# Phospholipids of synaptic junctions isolated from rat brain

Synaptic junctions are the paired pre- and postsynaptic membranes with the cleft material between them. They are isolated from synaptosomes by further fractionation. Here they were taken from Wistar rat brain, and their lipids were measured by direct-infusion mass spectrometry in negative ion mode, which covers glycerophospholipids.

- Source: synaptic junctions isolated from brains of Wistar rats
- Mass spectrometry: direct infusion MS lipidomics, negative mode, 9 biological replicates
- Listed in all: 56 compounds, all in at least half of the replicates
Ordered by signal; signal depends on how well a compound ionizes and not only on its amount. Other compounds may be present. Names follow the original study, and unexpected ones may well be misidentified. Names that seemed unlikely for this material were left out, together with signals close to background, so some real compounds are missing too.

PC 16:0_16:0; PC 16:0_18:1; PS 18:0_22:6; PE 18:0_20:4; PE 18:0_22:6; PE 18:1_18:1; PE O-18:1/22:6; PI 18:0_20:4; PC 16:0_20:4; PE O-18:1/20:4; PC 18:0_18:1; PC 18:0_20:4; PE O-16:1/20:4; PC 16:0_18:0; PE 18:0_22:4; PE 16:0_22:6; PE O-16:1/22:6; PC 18:1_18:1; PC 16:0_22:6; PE 16:0_20:4; PS 18:0_22:4.
PE 18:1_20:4; PE 18:0_18:1; PS 18:0_18:1; PE 16:0_18:1; PC 18:1_20:4; PE 18:1_22:6; PC 18:0_22:6; PG 16:0_18:1; PI 16:0_20:4; PS 18:1_22:6; PS 18:0_20:4; PI 18:1_20:4; PC 16:0_18:2; PS 16:0_18:1; CL 72:7; LPE 20:4; PC 18:1_22:6; PG 18:1_18:1; LPE 18:0; LPE 22:6; LPC 16:0.
PC 18:0_18:2; PS 16:0_22:6; CL 72:8; LPE 18:1; LPE 16:0; PE 18:0_18:2; LPC 18:1; PI 18:0_22:6; PA 18:0_20:4; PA 16:0_18:1; LPI 18:0; PE 16:0_18:2; LPC 20:4; LPC 22:6.

Saturated and monounsaturated PC species, PS 18:0_22:6 and PE species with 20:4 or 22:6 dominate. Ether-linked PE with docosahexaenoate or arachidonate is well represented. This mix is typical of neuronal plasma membranes.